Lipid species in human blood plasma (NIST SRM 1950 reference material)

NIST Standard Reference Material 1950 is a pooled human plasma used as a common benchmark for comparing metabolomics and lipidomics methods between laboratories. Lipids were extracted with methanol and methyl tert-butyl ether and measured by reversed-phase liquid chromatography coupled to high-resolution mass spectrometry. Quantification used a uniformly 13C-labelled lipid extract from the yeast Komagataella phaffii (Pichia pastoris) as internal standards, alongside a commercial deuterated standard mix and external calibration. Most species are reported at the sum-composition level, giving total carbons and double bonds without resolving individual fatty acyl chains.

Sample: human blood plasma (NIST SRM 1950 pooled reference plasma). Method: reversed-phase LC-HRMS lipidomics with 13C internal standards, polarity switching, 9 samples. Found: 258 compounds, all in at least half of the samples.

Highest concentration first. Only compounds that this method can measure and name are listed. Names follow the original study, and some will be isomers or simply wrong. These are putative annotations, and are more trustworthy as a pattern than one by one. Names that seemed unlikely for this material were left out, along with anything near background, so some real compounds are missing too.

CE 18:2
CE 20:4
CE 16:0
PC 34:2
PC 36:2
CE 18:1
PC 36:3
TG 52:3
CE 16:1
CE 18:3
PC 34:1
CE 20:5
LPC 16:0
TG 52:2
CE 22:6
SM 34:1;O2
PC 38:6
TG 52:4
PC 38:4
PC 36:1
TG 50:2
PC 38:5
LPC 18:0
PC 38:3
SM 42:2;O2
TG 54:4
CE 20:3
TG 50:1
TG 54:5
TG 56:8
SM 40:1;O2
CE 18:0
LPC 18:2
SM 42:3;O2
TG 52:1
PI 38:4
SM 36:1;O2
LPC 18:1
PC P-36:3
TG 58:8
TG 54:6
PE P-38:4
TG 50:4
TG 52:5
SM 40:2;O2
SM 38:1;O2
TG 48:1
CE 17:0
TG 48:2
PC 32:1
TG 46:1
PC 40:5
PC 34:3
CE 22:5
TG 56:7
PC 38:2
PE P-38:5
TG 54:7
SM 34:2;O2
TG 54:2
TG 48:3
TG 56:5
PE 38:4
SM 36:2;O2
LPC 20:4
PE P-36:2
PE 36:2
PC P-38:3
PC 32:0
PC 40:7
DG 36:3
TG 52:6
TG 53:3
TG 51:3
DG 36:2
PE 38:6
DG 34:1
PI 36:2
PC 35:2
PC 40:4
SM 38:2;O2
TG 48:0
PC P-38:5
Hex2Cer 34:1;O2
SM 32:1;O2
PC P-34:0
TG 46:2
PE P-38:6
TG 46:0
TG 50:0
TG 50:5
LPE 18:2
PC 33:1
LPC 16:1
PC 33:2
PC P-36:2
SM 42:4;O2
PC 34:0
PC P-42:4
TG 54:1
PI 38:3
DG 34:2
SM 33:1;O2
Cer 42:1;O2
PI 34:1
PC P-34:2
PE 34:2
PE 38:5
PC P-36:1
PC O-32:0
LPE 20:4
PE P-34:2
PI 36:1
PI 34:2
PI 36:4
LPE 18:1
PE P-40:6
TG 51:1
LPE 18:0
PI 38:5
PE P-36:4
TG 44:1
PC P-34:1
PE P-40:7
SM 35:1;O2
PE P-36:3
LPC 17:0
PE 34:1
TG 44:0
LPC 14:0
PE 36:1
PC 30:0
PC P-32:0
LPE 16:0
CAR 10:0
PC P-40:5
PE 36:3
LPC 22:6
PE 40:6
TG 58:9
LPE 22:6
DG 32:0
PC 40:8
LPC 18:3
TG 54:8
TG 58:7
SM 40:3;O2
TG 56:3
HexCer 42:1;O2
DG 36:4
PC 37:3
Coenzyme Q10
PE P-38:3
PE P-40:5
Cer 40:1;O2
TG 48:4
PC 35:3
PE P-36:1
Cer 41:1;O2
LPC 20:5
PC 37:4
PE P-34:1
TG 47:1
PC P-38:2
Cer 42:2;O2
PC P-32:1
PC 35:4
PI 36:3
LPC O-16:0
LPC 20:2
HexCer 40:1;O2
PC P-40:3
TG 58:6
TG 49:2
PC P-40:6
PC 38:1
PC P-42:5
LPC 22:5
PC P-38:6
TG 46:3
PI 40:6
LPC 15:0
TG 42:0
SM 36:3;O2
TG 44:2
TG 56:9
TG 47:2
PE P-40:4
CAR 18:2
PC 37:6
SM 39:2;O2
HexCer 42:2;O2
TG 58:10
CAR 16:0
DG 36:1
TG 58:2
PC 31:0
DG 32:1
PC 35:1
TG 42:1
SM 44:3;O2
DG 30:0
Cer 34:1;O2
TG 49:0
PC 36:0
DG 38:3
SM 32:2;O2
DG 38:5
DG 38:4
TG 45:1
PE 36:4
DG 35:2
LPC 20:1
PC P-40:7
PC 33:0
DG 38:2
LPC 22:4
PC 37:1
SM 35:2;O2
PI 40:4
PC 30:1
TG 58:5
PC O-34:0
Cer 42:3;O2
TG 40:0
PE P-36:5
LPC O-18:1
TG 56:2
TG 54:9
TG 52:8
TG 52:7
TG 60:10
SM 30:1;O2
Cer 40:2;O2
PC 33:3
HexCer 38:1;O2
TG 60:9
Cer 38:1;O2
TG 53:1
TG 47:3
PG 34:1
TG 51:5
TG 51:0
DG 36:5
Cer 36:1;O2
SM 31:1;O2
TG 48:5
TG 58:11
TG 42:2
TG 56:1
TG O-52:2
TG 44:3
TG 60:12
TG O-50:1
TG 56:10
TG 46:4
TG 38:0
TG 60:7

Cholesteryl esters of linoleic, arachidonic and palmitic acid head the list, consistent with their role as the main core lipids of circulating lipoproteins. Phosphatidylcholines such as PC 34:2 and PC 36:2, lysophosphatidylcholine 16:0 and sphingomyelin 34:1 are the leading polar lipids, with triacylglycerols mostly in the 50–54 carbon range.